== SM 34:2;O2 ==

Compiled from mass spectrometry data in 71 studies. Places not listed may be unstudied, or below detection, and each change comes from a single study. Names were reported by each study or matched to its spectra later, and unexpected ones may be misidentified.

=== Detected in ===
• blood plasma (Homo sapiens)  10 studies
• blood serum (Homo sapiens)  8 studies
• blood serum (Mus musculus)  5 studies
• liver (Mus musculus)  4 studies
• blood serum (Rattus norvegicus)  3 studies
• Huh7 cells (Homo sapiens)  2 studies
• breast cancer cell lines (Homo sapiens)  2 studies
• wing (Bombyx mori)  1 study
• blood serum (Bos taurus)  1 study
• liver (Canis lupus familiaris)  1 study
• lung (Canis lupus familiaris)  1 study
• lung (Canis lupus familiaris with Toxocara canis)  1 study
• semen (Capra hircus)  1 study
• HL-60 cells (Homo sapiens)  1 study
• MT-4 cells (Homo sapiens)  1 study
• skeletal muscle (Homo sapiens)  1 study
• heart left ventricle (Homo sapiens)  1 study
• A549 cells (Homo sapiens)  1 study
• HCT116 cells (Homo sapiens)  1 study
• DLD-1 cells (Homo sapiens)  1 study
• AGS cells (Homo sapiens)  1 study
• tear fluid (Homo sapiens)  1 study
• N/TERT-1 cells (Homo sapiens)  1 study
• breast milk (Homo sapiens)  1 study
• SH-SY5Y cells (Homo sapiens)  1 study
• semen (Homo sapiens)  1 study
• esophageal squamous cell carcinoma cells (Homo sapiens)  1 study
• colorectum (Homo sapiens)  1 study
• OVCAR-8 cells (Homo sapiens)  1 study
• 786-O cells (Homo sapiens)  1 study
• corpus callosum (Homo sapiens)  1 study
• embryonic fibroblasts (Mus musculus)  1 study
• cancer-associated adipocytes (Mus musculus)  1 study
• gastrocnemius muscle (Mus musculus)  1 study
• hippocampus (Mus musculus)  1 study
• 4T1 tumor (Mus musculus)  1 study
• skeletal muscle (Mus musculus)  1 study
• heart (Mus musculus)  1 study
• brown adipose tissue (Mus musculus)  1 study
• blood plasma (Mus musculus)  1 study
• cerebral cortex (Mus musculus)  1 study
• colon contents (Mus musculus)  1 study
• colon contents (Mus musculus with Trichinella spiralis)  1 study
• alveolar macrophages (Mus musculus)  1 study
• longissimus dorsi muscle (Ovis aries)  1 study
• skeletal muscle satellite cells (Ovis aries)  1 study

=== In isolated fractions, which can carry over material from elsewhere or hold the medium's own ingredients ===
• blood plasma, very-low-density lipoproteins (Homo sapiens)  1 study
• BV-2 cells, culture medium (Mus musculus)  1 study

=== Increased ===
• Trichinella spiralis infection (8 dpi) vs uninfected — colon contents of male C57BL/6 mice — 3.7× (n=6)

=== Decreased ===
• influenza A virus infection (MOI 1, 12 h) vs mock — human Calu-3 lung adenocarcinoma cells — 1.5× (n=4)